Phylloquinone

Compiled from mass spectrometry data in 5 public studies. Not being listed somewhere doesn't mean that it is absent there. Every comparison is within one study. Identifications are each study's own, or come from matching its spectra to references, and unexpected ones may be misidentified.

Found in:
* feces (Mus musculus) | 2 studies
* leaf (Avena sativa) | 1 study
* rectal contents (Capra hircus) | 1 study
* leaf (Solanum tuberosum) | 1 study

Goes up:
* feces of mice; non-absorbable antibiotics vs saline, both after total lung irradiation: 2.4x (n=6)